== Anionic membrane lipids in mature leaves of tomato introgression lines ==

Mature leaves were collected from greenhouse-grown tomato introgression lines and the cultivated parent M82. Each line carries one defined chromosome segment from the wild relative Solanum pennellii in the M82 background. Lipids were extracted with methanol and methyl-tert-butyl ether, then profiled by reversed-phase liquid chromatography with high-resolution mass spectrometry in negative ion mode. This mode mainly detects anionic lipids such as phosphatidylglycerol, phosphatidylserine, phosphatidylinositol and the sulfolipid SQDG.

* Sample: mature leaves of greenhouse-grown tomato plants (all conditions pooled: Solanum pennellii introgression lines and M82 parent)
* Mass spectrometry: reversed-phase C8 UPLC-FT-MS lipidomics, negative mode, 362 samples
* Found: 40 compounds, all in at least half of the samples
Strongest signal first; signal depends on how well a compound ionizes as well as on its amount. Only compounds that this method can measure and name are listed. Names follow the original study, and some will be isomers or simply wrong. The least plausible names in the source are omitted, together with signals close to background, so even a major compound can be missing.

Rank	Name	Found in
1	SQDG 34:3	362/362
2	PG 34:3	362/362
3	PG 34:4	362/362
4	SQDG 36:6	362/362
5	SQDG 32:0	362/362
6	PS 38:1	362/362
7	PS 40:3	362/362
8	PS 40:4	362/362
9	PS 38:2	362/362
10	SQDG 34:2	362/362
11	PG 34:2	362/362
12	PS 40:2	362/362
13	SQDG 36:5	362/362
14	PG 32:1	362/362
15	PS 40:1	362/362
16	PS 38:0	362/362
17	SQDG 36:3	362/362
18	SQDG 36:4	362/362
19	PG 34:1	362/362
20	PS 40:5	362/362
21	PG 32:0	362/362
22	PI 34:2	362/362
23	SQDG 34:1	360/362
24	SQDG 34:0	362/362
25	SQDG 32:3	362/362
26	PI 34:3	362/362
27	SQDG 34:4	362/362
28	PS 42:1	362/362
29	SQDG 36:2	362/362
30	SQDG 32:1	362/362
31	PS 42:2	362/362
32	PS 42:3	362/362
33	PS 42:4	362/362
34	PS 40:0	362/362
35	SQDG 34:5	362/362
36	PG 34:0	362/362
37	PS 38:3	362/362
38	PI 36:5	362/362
39	PG 32:3	362/362
40	PG 32:2	362/362

The thylakoid lipids sulfoquinovosyldiacylglycerol (SQDG) and phosphatidylglycerol (PG) lead the list, as suits photosynthetic tissue. Their highly unsaturated species, such as SQDG 36:6 and PG 34:4, are consistent with the linolenic-acid-rich chloroplast membranes of leaves. Phosphatidylserines with long combined acyl chains (38 to 42 carbons) are also prominent.